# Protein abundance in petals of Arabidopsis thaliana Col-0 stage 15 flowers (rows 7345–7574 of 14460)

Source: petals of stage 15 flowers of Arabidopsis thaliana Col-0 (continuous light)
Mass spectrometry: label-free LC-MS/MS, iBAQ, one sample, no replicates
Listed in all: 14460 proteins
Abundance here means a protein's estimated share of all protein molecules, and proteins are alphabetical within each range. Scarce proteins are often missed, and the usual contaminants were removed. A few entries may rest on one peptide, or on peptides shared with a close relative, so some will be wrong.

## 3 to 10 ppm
symbol,protein
5MMP,Metalloendoproteinase 5-MMP
ABCG40,ABC transporter G family member 40
AGD10,ADP-ribosylation factor GTPase-activating protein AGD10
ALA6,Phospholipid-transporting ATPase 6
ALG12,"Dol-P-Man:Man(7)GlcNAc(2)-PP-Dol alpha-1,6-mannosyltransferase"
ALIS2,Putative ALA-interacting subunit 2
APUM4,Pumilio homolog 4
ASE1,"Amidophosphoribosyltransferase 1, chloroplastic"
At1g01725,Uncharacterized protein
At1g02060,"Pentatricopeptide repeat-containing protein At1g02060, chloroplastic"
At1g03760,Prefoldin chaperone subunit family protein
AT1G03830,
At1g05205,Hexokinase-1 protein
At1g05910,ATPase family AAA domain-containing protein At1g05910
At1g07310,Calcium-dependent lipid-binding (CaLB domain) family protein
At1g09520,(thale cress) hypothetical protein
AT1G09710,
At1g11200,Organic solute transporter ostalpha protein (DUF300)
At1g12330,Cyclin-dependent kinase-like protein
At1g12930,Exportin-1/Importin-beta-like domain-containing protein
At1g16180,Serinc-domain containing serine and sphingolipid biosynthesis protein
At1g16520,(thale cress) hypothetical protein
At1g16560,Post-GPI attachment to proteins factor 3
At1g18470,RING-type domain-containing protein
At1g23960,UPF0725 protein At1g23960
AT1G25260,
At1g27435,Uncharacterized protein
At1g30320,Remorin family protein
At1g30570,Probable receptor-like protein kinase At1g30570
At1g32460,F5D14.24 protein
At1g35180,At1g35180
At1g49470,At1g49470
At1g49520,SWIB complex BAF60b domain-containing protein
At1g49975,AT1G49975 protein
At1g53440,Probable LRR receptor-like serine/threonine-protein kinase At1g53440
At1g53710,Calcineurin-like metallo-phosphoesterase superfamily protein
At1g54920,Uncharacterized protein At1g54920
At1g58060,"DExH-box ATP-dependent RNA helicase DExH7, chloroplastic"
At1g64500,F1N19.7
At1g64850,At1g64850/F13O11_15
AT1G67510,
At1g68730,DNL-type domain-containing protein
At1g71180,"Probable 3-hydroxyisobutyrate dehydrogenase-like 3, mitochondrial"
At1g76470,NAD(P)-binding Rossmann-fold superfamily protein
At2g01755,DUF7734 domain-containing protein
At2g05790,"glucan endo-1,3-beta-D-glucosidase"
At2g06010,AT2G06010 protein
At2g12550,Uncharacterized protein At2g12550
At2g15320,Leucine-rich repeat (LRR) family protein
At2g18100,Transmembrane/coiled-coil protein (DUF726)
At2g18910,Hydroxyproline-rich glycoprotein family protein
At2g25520,Probable sugar phosphate/phosphate translocator At2g25520
At2g29070,At2g29070
At2g32030,Acyl-CoA N-acyltransferases (NAT) superfamily protein
At2g35830,AT2G35830 protein
At2g39400,Serine aminopeptidase S33 domain-containing protein
At2g46300,Late embryogenesis abundant (LEA) hydroxyproline-rich glycoprotein family
At3g03040,F-box protein At3g03040
At3g06270,Probable protein phosphatase 2C 35
At3g07670,Rubisco methyltransferase family protein
At3g08947,ARM repeat superfamily protein
At3g10030,UMP kinase
At3g11740,Protein LURP-one-related 10
At3g15890,PTI1-like tyrosine-protein kinase At3g15890
At3g15940,Glycosyl transferase family 1 domain-containing protein
At3g16175,Acyl-coenzyme A thioesterase 13
At3g27390,Uncharacterized membrane protein At3g27390
At3g27700,Zinc finger CCCH domain-containing protein 41
At3g45830,DEUBAD domain-containing protein
At3g47910,USP domain-containing protein
At3g52760,Protein YIP
At3g55960,(thale cress) hypothetical protein
At3g58760,Integrin-linked protein kinase family
At3g62710,Uncharacterized protein
At4g09150,T-complex protein 11
At4g12770,Auxilin-related protein 2
At4g13330,At4g13330
At4g15955,Alpha/beta-Hydrolases superfamily protein
At4g20840,Berberine bridge enzyme-like 21
At4g31350,"Core-2/I-branching beta-1,6-N-acetylglucosaminyltransferase family protein"
At4g31540,Exocyst subunit Exo70 family protein
At4g31930,Mitochondrial glycoprotein family protein
At4g32105,(thale cress) hypothetical protein
At4g33380,Apple domain-containing protein
AT4G36980,
At4g37320,Uncharacterized protein
At4g38640,Choline transporter-like protein
At4g38670,Thaumatin-like protein
At5g02590,Tetratricopeptide repeat (TPR)-like superfamily protein
At5g03900,"Uncharacterized protein At5g03900, chloroplastic"
At5g07860,HXXXD-type acyl-transferase family protein
At5g07960,Protein Asterix
At5g11600,Uncharacterized protein At5g11600
At5g14285,TLC domain-containing protein At5g14285
At5g17280,(thale cress) hypothetical protein
At5g18980,ARM repeat superfamily protein
At5g22050,(thale cress) hypothetical protein
At5g27710,Uncharacterized protein
At5g27970,ARM repeat superfamily protein
At5g30490,(thale cress) hypothetical protein
At5g40830,S-adenosyl-L-methionine-dependent methyltransferases superfamily protein
AT5G44250,
At5g48350,exoribonuclease II
At5g48840,Pantoate--beta-alanine ligase
At5g48970,Mitochondrial thiamine diphosphate carrier 2
At5g52882,AT5G52882 protein
At5g58020,(thale cress) hypothetical protein
At5g58480,"Glucan endo-1,3-beta-glucosidase 9"
At5g65860,Protein arginine N-methyltransferase 2
At5g66470,"GTPase ERA-like, chloroplastic"
BAM8,Beta-amylase 8
BAS,Beta-amyrin synthase
BAT1,Brassinosteroid-related acyltransferase 1
BEN1,Protein BRI1-5 ENHANCED 1
BETA-OHASE 1,"Beta-carotene 3-hydroxylase 1, chloroplastic"
BOR3,Probable boron transporter 3
BSL3,Serine/threonine-protein phosphatase BSL3
CAX1,Vacuolar cation/proton exchanger 1
CBSCBSPB2,CBS domain-containing protein CBSCBSPB2
CBSDUF3,DUF21 domain-containing protein At2g14520
CER16,Protein ECERIFERUM 16
CFM3B,"CRM-domain containing factor CFM3B, chloroplastic"
COL5,Zinc finger protein CONSTANS-LIKE 5
COL9,Zinc finger protein CONSTANS-LIKE 9
CPK28,Calcium-dependent protein kinase 28
CPK29,Calcium-dependent protein kinase 29
CPK4,Calcium-dependent protein kinase 4
CXE6,Probable carboxylesterase 6
CYP21-3,"Peptidyl-prolyl cis-trans isomerase CYP21-3, mitochondrial"
D6PKL2,Serine/threonine-protein kinase D6PKL2
DEG15,"Glyoxysomal processing protease, glyoxysomal"
DI19-1,Protein DEHYDRATION-INDUCED 19
ELP5,Elongator complex protein 5
ESL1,Sugar transporter ESL1
EXPB1,Expansin-B1
FAO3,Long-chain-alcohol oxidase FAO3
FLA12,Fasciclin-like arabinogalactan protein 12
FLA17,Fasciclin-like arabinogalactan protein 17
GASA11,Gibberellin-regulated protein 11
GNAT9,GCN5-related N-acetyltransferase 9
GSTU24,Glutathione S-transferase U24
HPAT3,Hydroxyproline O-arabinosyltransferase 3
HSFA1D,Heat stress transcription factor A-1d
IF3-1,"Translation initiation factor IF3-1, mitochondrial"
ING2,PHD finger protein ING2
INO80,Chromatin-remodeling ATPase INO80
IP5P14,Type II inositol polyphosphate 5-phosphatase 14
IRX10L,"Probable beta-1,4-xylosyltransferase IRX10L"
JMJ25,Lysine-specific demethylase JMJ25
KLCR2,Protein KINESIN LIGHT CHAIN-RELATED 2
KU70,ATP-dependent DNA helicase 2 subunit KU70
LHT1,Lysine histidine transporter 1
MAG2,RINT1-like protein MAG2
MAP65-7,65-kDa microtubule-associated protein 7
MCTP9,Multiple C2 domain and transmembrane region protein 9
MED10B,Mediator of RNA polymerase II transcription subunit 10b
MED23,Mediator of RNA polymerase II transcription subunit 23
MES2,Methylesterase 2
MIP2,MAG2-interacting protein 2
MLO2,MLO-like protein 2
MPK2,Mitogen-activated protein kinase 2
MRE11,Double-strand break repair protein MRE11
MSL5,Mechanosensitive ion channel protein 5
MUR4,UDP-arabinose 4-epimerase 1
MYB57,Transcription factor MYB57
NDX1,Protein NEOXANTHIN-DEFICIENT 1
NPF5.1,Protein NRT1/ PTR FAMILY 5.1
NSI,"GCN5-related N-acetyltransferase 2, chloroplastic"
OPT1,Oligopeptide transporter 1
OTU4,OVARIAN TUMOR DOMAIN-containing deubiquitinating enzyme 4
PAE10,Pectin acetylesterase 10
PAT1H1,Protein PAT1 homolog 1
PCFS4,Polyadenylation and cleavage factor homolog 4
PDLP8,Plasmodesmata-located protein 8
PEX19-2,Peroxisome biogenesis protein 19-2
PEX6,Peroxisomal ATPase PEX6
PHT1-7,Probable inorganic phosphate transporter 1-7
PIS1,CDP-diacylglycerol--inositol 3-phosphatidyltransferase 1
PLT2,Putative polyol transporter 2
PME33,Probable pectinesterase/pectinesterase inhibitor 33
PP2C63,Probable protein phosphatase 2C 63
PPD2,"PsbP domain-containing protein 2, chloroplastic"
PREP2,"Presequence protease 2, chloroplastic/mitochondrial"
PTB,Polypyrimidine tract-binding protein homolog 1
PVA43,Vesicle-associated protein 4-3
PXC3,Leucine-rich repeat receptor-like tyrosine-protein kinase PXC3
PYL4,Abscisic acid receptor PYL4
RABA5D,Ras-related protein RABA5d
RAP2-1,Ethylene-responsive transcription factor RAP2-1
RDL5,
ROPGEF12,Rop guanine nucleotide exchange factor 12
RP2,"Pyruvate, phosphate dikinase regulatory protein 2"
RPL13AC,Large ribosomal subunit protein uL13x
RPS17A,Small ribosomal subunit protein eS17z
RPS26A,Small ribosomal subunit protein eS26y
RPS2D,Small ribosomal subunit protein uS5w
RPS8B,Small ribosomal subunit protein eS8y
SAC4,Phosphoinositide phosphatase SAC4
SBH2,Sphinganine C4-monooxygenase 2
SCAB1,Stomatal closure-related actin-binding protein 1
SCAB2,Stomatal closure-related actin-binding protein 2
SCAMP2,Secretory carrier-associated membrane protein 2
sks10,
SLK1,Probable transcriptional regulator SLK1
SMR2,Cyclin-dependent protein kinase inhibitor SMR2
SNL4,Paired amphipathic helix protein Sin3-like 4
SPI,Protein SPIRRIG
SPL12,Squamosa promoter-binding-like protein 12
SR1IP1,BTB/POZ domain-containing protein SR1IP1
SRX,"Sulfiredoxin, chloroplastic/mitochondrial"
STP13,Sugar transport protein 13
STR10,Rhodanese-like domain-containing protein 10
STR15,"Rhodanese-like domain-containing protein 15, chloroplastic"
SUF4,Protein SUPPRESSOR OF FRI 4
SULTR4;1,"Sulfate transporter 4.1, chloroplastic"
TAF14B,Transcription initiation factor TFIID subunit 14b
TFB2,General transcription and DNA repair factor IIH subunit TFB2
TGA2,Transcription factor TGA2
TKPR2,Tetraketide alpha-pyrone reductase 2
TOPP5,Serine/threonine-protein phosphatase PP1 isozyme 5
TRB1,Telomere repeat-binding factor 1
TYRAAT1,"Arogenate dehydrogenase 1, chloroplastic"
UBP9,Ubiquitin carboxyl-terminal hydrolase 9
UGNT1,UDP-N-acetylglucosamine transporter UGNT1
UGT85A5,UDP-glycosyltransferase 85A5
VAMP725,Vesicle-associated membrane protein 725
VOZ2,Transcription factor VOZ2
WDR55,WD repeat-containing protein 55
XTH30,Probable xyloglucan endotransglucosylase/hydrolase protein 30
YAO,U3 snoRNP-associated protein-like YAO